Negative-mode metabolites of net-collected Lake Taihu phytoplankton at noon versus 2:00

Phytoplankton were collected with a 20 µm net from the surface of Lake Taihu during a Microcystis aeruginosa bloom. This comparison sets samples taken at 12:00 against samples taken at 2:00. Daylight drives photosynthetic carbon fixation in the cyanobacteria and algae, while at night the cells rely on stored carbon.

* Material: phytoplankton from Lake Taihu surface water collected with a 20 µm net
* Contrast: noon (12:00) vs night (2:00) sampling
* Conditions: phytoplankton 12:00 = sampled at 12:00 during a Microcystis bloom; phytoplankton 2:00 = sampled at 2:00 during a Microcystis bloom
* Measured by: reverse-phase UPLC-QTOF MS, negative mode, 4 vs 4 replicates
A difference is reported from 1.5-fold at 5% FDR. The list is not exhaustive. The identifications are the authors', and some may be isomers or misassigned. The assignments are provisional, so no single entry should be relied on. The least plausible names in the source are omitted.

Of 15 compounds tested, 7 were higher and 1 lower in “phytoplankton 12:00” than in “phytoplankton 2:00”.

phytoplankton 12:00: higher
2-Phosphoglyceric acid: 97-fold, 4/4 agree; ADP: 12-fold, 4/4 agree; Succinic acid: 5.6-fold, 4/4 agree; Citric acid: 2.4-fold, 4/4 agree; Glu-Ala: 2.3-fold, 4/4 agree; 5'-Methylthioadenosine: 1.9-fold, 4/4 agree; 2-Isopropylmalic acid: 1.7-fold, 4/4 agree.

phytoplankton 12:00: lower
LPE 18:2: 2.9-fold, 4/4 agree.

2-phosphoglycerate and ADP show the largest rises at noon, together with the TCA-cycle acids succinate and citrate. 2-Phosphoglycerate has a weak signal, so its very large fold partly reflects being near the detection limit at night. LPE 18:2 is lower at noon.